== Metabolites detected in Chinese mitten crab (Eriocheir sinensis) hepatopancreas by negative-mode LC-MS ==

Juvenile male Chinese mitten crabs were given histamine or a control by oral gavage for five days. After a day of fasting, their hepatopancreas was removed and analysed by untargeted reverse-phase liquid chromatography–mass spectrometry in negative ion mode. The hepatopancreas is the crustacean organ that combines digestive, absorptive and liver-like storage and detoxification functions. This list names the compounds annotated across control and exposed animals together.

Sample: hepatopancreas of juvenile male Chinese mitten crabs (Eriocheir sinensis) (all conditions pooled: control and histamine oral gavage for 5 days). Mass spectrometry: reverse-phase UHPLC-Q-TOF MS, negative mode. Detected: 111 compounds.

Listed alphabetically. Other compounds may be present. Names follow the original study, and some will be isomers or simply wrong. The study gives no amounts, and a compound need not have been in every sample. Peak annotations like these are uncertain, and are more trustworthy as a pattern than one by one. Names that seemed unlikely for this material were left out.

• 11,14-Eicosadienoic acid
• 11-Eicosenoic acid
• 2'-Deoxyinosine
• 2-Hydroxybutyric acid
• 2-Hydroxyglutaric acid
• 2-Oxobutanoic acid
• 3-Phosphoglyceric acid
• 4'-Phosphopantothenic acid
• 6-Phosphogluconic acid
• Ala-Ala
• Alanine
• Arachidonic acid
• Asparagine
• Aspartic acid
• Citric acid
• Docosahexaenoic acid
• Docosapentaenoic acid
• FA 17:1
• FA 20:1
• FA 20:2
• FA 20:3
• FA 22:4
• FA 22:5
• Fructose 1,6-bisphosphate
• GABA
• Glu-Ala
• Glu-Glu
• Glu-Ile
• Glu-Leu
• Glu-Tyr
• Glu-Val
• Glutamine
• Glutathione disulfide
• Gly-Ile
• Gly-Leu
• Gly-Tyr
• Glycerophosphoethanolamine
• Glycerophosphoglycerol
• Glycerophosphoinositol
• Glycerophosphoric acid
• Glycine
• GMP
• Guanosine
• Histidine
• Ile-Ile
• Ile-Val
• IMP
• Inositol 1-phosphate
• Leu-Gly
• LPA 20:4
• LPA 20:5
• LPC 14:0
• LPC 16:0
• LPC 16:1
• LPC 18:1
• LPC 18:2
• LPC 18:3
• LPC 20:1
• LPC 20:2
• LPC 20:4
• LPC 20:5
• LPC O-18:1
• LPE 16:0
• LPE 16:1
• LPE 18:0
• LPE 18:1
• LPE 18:2
• LPE 18:3
• LPE 20:1
• LPE 20:4
• LPE 20:5
• LPE O-16:0
• LPE O-18:0
• LPG 16:0
• LPG 18:0
• LPG 18:1
• LPG 18:2
• LPG 20:4
• LPG 20:5
• LPI 16:0
• LPI 18:1
• LPI 18:2
• LPI 20:4
• LPI 20:5
• LPS 16:0
• LPS 18:0
• LPS 18:1
• LPS 18:2
• LPS 20:5
• LPS 22:6
• Malic acid
• Methionine sulfoxide
• N-Acetylhistamine
• NAD+
• Pantothenic acid
• PC 34:1
• PI 18:0_20:4
• Proline
• Pyroglutamic acid
• Serine
• Stearic acid
• Succinic acid
• Taurine
• Trehalose
• Tyrosine
• UDP
• UDP-glucose
• UDP-glucuronic acid
• UMP
• Uridine
• Xanthine

Lysophospholipids of several head-group classes (choline, ethanolamine, glycerol, inositol and serine) make up a large part of the list, many carrying polyunsaturated chains such as 20:4, 20:5 and 22:6, alongside free long-chain fatty acids. Short dipeptides, glycolytic and TCA-cycle intermediates, and nucleotide sugars such as UDP-glucose are also present. N-acetylhistamine is a histamine metabolite, and some of the animals were dosed with histamine.